Title: Kernel metabolites of two Chinese chestnut cultivars over six months of storage at 2 °C

Nuts of two Chinese chestnut (Castanea mollissima) cultivars were stored at 2 °C and 90% humidity in perforated polyethylene bags, and kernels were sampled at harvest and monthly for six months. 'Yanlong' is prone to kernel browning during storage and 'Yanshanzaofeng' resists it. Browning in stored nuts is generally attributed to oxidation of phenolic compounds, and chestnut kernels are rich in gallic-acid-based hydrolysable tannins. Metabolites were measured by widely targeted UPLC-MS/MS with multiple-reaction monitoring.

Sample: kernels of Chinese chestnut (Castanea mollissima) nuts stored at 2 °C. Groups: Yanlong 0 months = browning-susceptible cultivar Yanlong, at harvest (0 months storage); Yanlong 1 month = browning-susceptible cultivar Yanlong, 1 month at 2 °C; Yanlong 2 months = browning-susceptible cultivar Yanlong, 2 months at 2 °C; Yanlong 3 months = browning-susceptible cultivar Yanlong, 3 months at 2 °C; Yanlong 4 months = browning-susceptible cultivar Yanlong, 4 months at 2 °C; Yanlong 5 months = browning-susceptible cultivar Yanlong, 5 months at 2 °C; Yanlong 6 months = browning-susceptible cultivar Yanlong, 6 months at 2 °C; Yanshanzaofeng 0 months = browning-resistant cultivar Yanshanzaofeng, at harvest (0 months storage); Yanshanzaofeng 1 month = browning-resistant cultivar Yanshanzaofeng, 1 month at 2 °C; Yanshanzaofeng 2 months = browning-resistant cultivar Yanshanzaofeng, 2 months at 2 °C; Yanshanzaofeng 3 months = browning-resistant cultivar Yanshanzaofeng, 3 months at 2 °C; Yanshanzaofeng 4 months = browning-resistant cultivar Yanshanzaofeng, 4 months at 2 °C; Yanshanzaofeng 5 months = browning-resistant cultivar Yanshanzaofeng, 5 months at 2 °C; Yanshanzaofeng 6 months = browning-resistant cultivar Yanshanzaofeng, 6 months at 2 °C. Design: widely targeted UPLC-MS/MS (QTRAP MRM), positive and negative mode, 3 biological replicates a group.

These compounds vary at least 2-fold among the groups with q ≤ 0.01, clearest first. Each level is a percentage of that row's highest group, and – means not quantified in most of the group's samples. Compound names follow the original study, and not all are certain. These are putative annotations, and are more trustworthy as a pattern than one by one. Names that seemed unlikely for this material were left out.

compound,Yanlong 0 months,Yanlong 1 month,Yanlong 2 months,Yanlong 3 months,Yanlong 4 months,Yanlong 5 months,Yanlong 6 months,Yanshanzaofeng 0 months,Yanshanzaofeng 1 month,Yanshanzaofeng 2 months,Yanshanzaofeng 3 months,Yanshanzaofeng 4 months,Yanshanzaofeng 5 months,Yanshanzaofeng 6 months
Methyl gallate (tentative),1,60,100,48,28,35,26,<1,62,27,18,17,26,9
Phosphoethanolamine,100,1,5,6,32,34,67,38,3,9,20,79,56,75
Nicotinamide,100,36,21,10,8,10,5,70,12,6,4,3,4,4
5'-Methylthioadenosine,100,12,22,33,31,17,14,86,21,24,30,12,7,6
Proline (tentative),8,12,16,27,45,83,98,17,12,35,41,64,85,100
S-Adenosylmethionine,76,11,15,46,40,15,10,100,28,34,38,15,8,5
2-O-Galloylglucose,8,83,100,55,82,92,52,6,52,56,44,78,59,40
Raffinose (tentative),100,46,14,6,4,3,3,47,20,12,8,4,4,4
LPC 18:1 (tentative),76,48,20,13,9,14,18,100,24,17,13,13,21,19
Ellagic acid-4-O-glucoside,24,35,40,43,41,65,100,5,57,59,61,86,90,96
Tryptophan,15,19,21,36,73,43,61,23,39,57,84,85,100,88
Guanosine (tentative),100,24,26,13,14,11,10,75,41,34,23,18,19,6
Malic acid,54,62,43,42,23,14,17,100,60,67,45,45,24,21
Trehalose 6-phosphate,10,23,38,53,61,84,100,16,31,38,45,75,96,95
Arginine,16,19,32,35,74,68,84,16,23,43,81,67,100,86
LPE 18:1 (tentative),56,37,18,13,8,11,13,100,26,15,11,10,14,10
Glycerophosphoglycerol,68,12,100,37,60,62,57,67,34,35,25,29,30,22
Uridine,24,5,4,13,6,17,28,19,8,12,14,28,100,58
Guanine (tentative),52,65,43,8,6,38,30,100,25,24,29,15,21,66
Hydroxycinnamoylquinic acid (tentative),30,52,31,13,33,27,20,100,14,20,14,24,8,11
Phosphoenolpyruvic acid,53,15,19,14,19,28,18,100,19,16,13,12,11,12
Histidine,20,27,43,40,68,46,52,20,77,85,90,95,100,84
MG 18:3 (tentative),91,41,49,21,29,13,18,69,76,100,78,41,39,27
Monoacylglycerol 18:3 (tentative),76,45,45,16,25,13,12,63,73,100,72,46,39,27
Ascorbic acid,27,100,60,98,81,80,80,13,35,95,56,52,62,41
Coumaroylquinic acid,25,55,63,53,34,27,27,32,17,36,22,13,20,100
Glycerophosphoinositol,92,19,100,48,62,58,57,85,50,56,26,35,39,32
Valine,31,55,41,54,83,44,41,34,41,67,100,94,78,48
Glucose 6-phosphate (tentative),66,100,62,50,40,40,28,90,49,56,45,43,26,26
Procyanidin B1,88,42,25,10,24,26,17,100,66,66,63,52,41,23
4-Hydroxybenzoic acid,41,19,13,15,11,13,11,100,22,22,27,21,21,47
Malonic acid,100,57,28,22,25,22,18,96,57,58,52,38,37,26
Gallocatechin,28,24,22,16,26,26,21,54,86,100,78,77,80,83
UDP-glucose,100,71,67,49,37,27,20,57,69,55,36,28,25,28
3-Phosphoglyceric acid,50,25,31,24,33,38,29,100,31,39,34,32,21,17
Glucose 1-phosphate (tentative),61,100,61,50,38,39,27,87,45,55,41,40,26,25
Galactose (tentative),28,41,72,90,78,33,36,45,90,100,86,63,40,19
UDP,93,73,42,30,25,25,21,91,100,62,42,33,30,36
MG 18:2 (tentative),69,52,51,33,42,28,24,100,79,78,62,45,31,22
Procyanidin B3,100,39,14,18,23,20,13,61,51,60,38,41,28,21
Hyperoside (tentative),42,54,62,43,67,57,76,17,62,100,80,96,95,86
Fructose (tentative),30,36,70,90,82,30,33,53,93,100,79,69,42,24
Ornithine,62,68,51,32,36,33,25,100,62,57,47,33,39,33
Pantothenic acid,84,49,45,47,41,36,28,100,82,77,69,59,49,50
LPC 18:3,27,54,84,69,58,63,63,32,60,98,100,72,75,85
Isoquercitrin (tentative),45,76,63,67,79,80,100,23,72,82,72,95,98,71
Glucose (tentative),35,41,65,86,69,27,30,67,94,100,81,62,44,27
Trigonelline,100,50,50,44,46,36,39,74,59,61,46,40,39,48
Pyridoxamine,36,20,23,27,20,17,24,100,31,52,28,34,42,26
Glutathione,46,49,74,79,79,90,81,23,52,41,66,76,83,100
Galacturonic acid (tentative),36,26,38,53,48,39,39,40,58,100,84,87,70,61
LPC 16:0,65,54,84,56,33,50,50,100,73,74,51,57,70,53
Adenine (tentative),62,36,26,42,33,33,31,100,53,57,60,49,32,20
Glycerophosphocholine,41,39,86,69,91,76,60,55,70,100,66,53,30,29
Asparagine,65,81,60,40,40,40,34,100,62,66,45,34,37,34
Glyceric acid,67,59,46,47,27,20,26,100,55,55,44,45,39,27
S-Adenosylhomocysteine,86,64,36,55,34,41,43,100,28,27,37,32,39,24
Thiamine,43,68,69,85,67,83,87,26,73,89,81,87,100,98
UDP-galactose,100,82,91,62,52,48,38,58,86,79,57,48,39,43
LPE 18:3,29,52,73,63,44,45,50,47,58,100,95,56,54,59
DGMG 18:1,68,63,95,39,60,28,65,70,100,99,64,68,51,51
Digalactosylglycerol,91,100,93,57,41,24,26,92,85,57,64,42,30,28
Deoxycytidine,27,26,41,33,40,87,100,63,30,32,41,60,81,84
LPE 18:3 (tentative),31,50,79,55,37,37,39,56,66,100,76,55,49,48
Biotin,58,100,62,63,57,38,34,37,97,70,89,72,51,52
Cryptochlorogenic acid (tentative),31,52,76,100,49,46,34,78,51,87,40,35,35,75
UMP,100,55,28,30,31,34,20,55,67,69,36,46,46,28
MG 18:3,61,68,100,36,61,41,50,69,64,94,61,40,30,43
Arabinose (tentative),71,61,43,55,62,42,26,69,86,100,57,68,60,41
Argininosuccinic acid,100,52,48,30,39,28,25,70,58,46,40,30,40,36
DGMG 18:3,87,85,100,72,98,68,68,71,68,96,100,74,48,60
LPE 18:2 (tentative),52,64,92,100,62,66,64,82,73,86,83,69,63,50
LPC 18:2 (tentative),42,65,100,76,61,73,67,44,57,61,56,59,64,58
IMP,100,93,58,74,57,52,52,73,87,81,62,93,51,32
Nicotinic acid,60,46,100,48,52,40,60,69,75,51,67,37,35,28
Asp-Trp,51,50,63,33,49,42,61,56,66,61,68,64,100,84
Maltotriose,70,79,71,100,88,86,84,45,62,69,79,73,85,76
LPC 18:0 (tentative),58,44,70,79,50,80,76,95,74,80,65,98,100,92
LPE 16:0,65,49,70,74,41,54,48,100,86,76,58,73,84,55

Several compounds follow storage time in both cultivars: proline, arginine, trehalose 6-phosphate and ellagic acid glucoside climb over storage, while raffinose, nicotinamide and S-adenosylmethionine are highest at harvest and fall within the first months. Glucose, fructose and galactose rise to a peak in mid-storage and then decline. Several identities are tentative and rest on library matching only.